## Angiotensin II versus untreated mouse MPC-5 podocytes: small-molecule changes (reverse-phase positive-mode LC-MS)

Angiotensin II is the main effector peptide of the renin-angiotensin system, and it contributes to podocyte injury in chronic kidney disease. In this study, mouse MPC-5 podocytes were exposed to angiotensin II to model that injury and compared with untreated cells. The study proposes that angiotensin II lowers the glycolytic enzyme PGK1, which reduces serine synthesis from glycolysis and impairs mitochondrial function.

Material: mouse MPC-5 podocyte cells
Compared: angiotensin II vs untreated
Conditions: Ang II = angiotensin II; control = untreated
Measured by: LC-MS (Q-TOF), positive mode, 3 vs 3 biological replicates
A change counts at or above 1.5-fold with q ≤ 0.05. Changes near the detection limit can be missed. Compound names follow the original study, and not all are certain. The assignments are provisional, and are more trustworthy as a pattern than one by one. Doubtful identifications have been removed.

Of 54 compounds tested, 1 was higher and 1 lower in “Ang II” than in “control”.

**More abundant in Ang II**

| compound | factor | consistent replicates | q |
| --- | --- | --- | --- |
| CAR 4:0 | 2.6x | 3/3 | 0.05 |

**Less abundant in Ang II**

| name | factor | consistent replicates | q |
| --- | --- | --- | --- |
| Phe-Ala | 8.3x | 3/3 | 0.02 |

Butyrylcarnitine (CAR 4:0), a short-chain acylcarnitine, is higher after angiotensin II, and the dipeptide Phe-Ala is lower. Because the compound annotations come from an untargeted survey, each should be read as a single observation rather than evidence for a specific pathway.